CE 17:1

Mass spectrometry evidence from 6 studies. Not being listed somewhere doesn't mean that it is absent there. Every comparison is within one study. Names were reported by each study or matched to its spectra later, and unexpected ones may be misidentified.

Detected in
- blood plasma (Homo sapiens) | 3 studies
- Huh7 cells (Homo sapiens) | 1 study
- blood serum (Homo sapiens) | 1 study
- liver (Mus musculus) | 1 study

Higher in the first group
- 6-month convalescence vs acute COVID-19, in EDTA blood plasma of adults: 1.5x (n=117)